S-Methylglutathione

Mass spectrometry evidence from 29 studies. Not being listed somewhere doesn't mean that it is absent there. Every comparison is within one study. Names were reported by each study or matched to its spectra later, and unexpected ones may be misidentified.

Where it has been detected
- blood serum (Mus musculus); 4 studies
- liver (Mus musculus); 3 studies
- blood plasma (Mus musculus); 2 studies
- brain (Mus musculus); 2 studies
- leaf (Amaranthus caudatus); 1 study
- seed (Amaranthus caudatus); 1 study
- leaf (Amaranthus cruentus); 1 study
- seed (Amaranthus cruentus); 1 study
- leaf (Amaranthus hypochondriacus); 1 study
- seed (Amaranthus hypochondriacus); 1 study
- taproot (Beta vulgaris); 1 study
- HEK293 cells (Homo sapiens); 1 study
- Ramos cells (Homo sapiens); 1 study
- PC-3M cells (Homo sapiens); 1 study
- patient-derived xenograft tumor (Homo sapiens with Mus musculus); 1 study
- breast tumor (Homo sapiens); 1 study
- MCF-7 cells (Homo sapiens); 1 study
- MDA-MB-231 cells (Homo sapiens); 1 study
- glioblastoma xenograft (Homo sapiens with Mus musculus); 1 study
- Panc 10.05 cells (Homo sapiens); 1 study
- gastrocnemius muscle (Mus musculus); 1 study
- lung (Mus musculus); 1 study
- lens fiber cells (Mus musculus); 1 study
- skeletal muscle (Mus musculus); 1 study
- fetal serum (Mus musculus); 1 study
- cerebral cortex (Mus musculus); 1 study
- quadriceps muscle (Mus musculus); 1 study
- embryonic fibroblasts (Mus musculus); 1 study
- striatum (Mus musculus); 1 study
- heart (Mus musculus); 1 study
- grain (Oryza sativa); 1 study
- cultured cells (Saccharomyces cerevisiae); 1 study
- heart (Sus scrofa); 1 study

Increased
- high-fat diet vs control diet, both wild type, in blood serum of 24-week-old FVB mice: 2.6x (n=6)
- clenbuterol (5 days) vs regular water, both overnight fasted, in quadriceps muscle of adult male C57BL/6NTac mice: 2x (n=7)

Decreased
- calorie restriction (fasted overnight) vs ad libitum feeding (not fasted), in blood serum of 87-week-old female C57BL/6J mice: 1.7x (n=8)
- Pkm2 knockout (4-hydroxytamoxifen-induced Cre-ER) vs wild type, in immortalized mouse embryonic fibroblasts (Pkm2 floxed, Cre-ER): 1.9x (n=4)